Fecal metabolites in human aneurysmal subarachnoid hemorrhage compared with unruptured intracranial aneurysm

Aneurysmal subarachnoid hemorrhage is bleeding into the space around the brain when an intracranial aneurysm ruptures. Stool from such patients, collected within 72 hours of the bleed, was compared with stool from patients with an aneurysm that had not ruptured. The study links the hemorrhage to a shift in gut bacteria, including more Escherichia and less butyrate production. Metabolites were profiled untargeted by reversed-phase LC-MS in negative ion mode.

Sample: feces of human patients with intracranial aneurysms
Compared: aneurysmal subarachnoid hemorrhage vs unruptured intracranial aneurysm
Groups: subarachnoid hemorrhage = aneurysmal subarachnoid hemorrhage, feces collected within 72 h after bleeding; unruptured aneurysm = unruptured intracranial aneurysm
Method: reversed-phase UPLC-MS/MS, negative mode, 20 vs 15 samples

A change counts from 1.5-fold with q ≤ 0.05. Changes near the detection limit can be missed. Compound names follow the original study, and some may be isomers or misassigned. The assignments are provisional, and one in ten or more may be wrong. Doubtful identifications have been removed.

Of 161 compounds compared, 2 were higher and 1 lower in “subarachnoid hemorrhage” than in “unruptured aneurysm”.

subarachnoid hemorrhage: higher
{"name": "Lactic acid", "fold_change": "5.6×", "replicates_agreeing": "18/20"}
{"name": "N-Acetylneuraminic acid", "fold_change": "2.4×", "replicates_agreeing": "18/20"}

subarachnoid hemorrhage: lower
{"name": "Guanine", "fold_change": "3.4×", "replicates_agreeing": "20/20"}

Lactic acid and N-acetylneuraminic acid (sialic acid) are higher after hemorrhage, and guanine is lower. The hemorrhage patients were acutely hospitalized, and drug metabolites also differ strongly between the groups, so medication, feeding and intensive care may contribute alongside the bleed itself.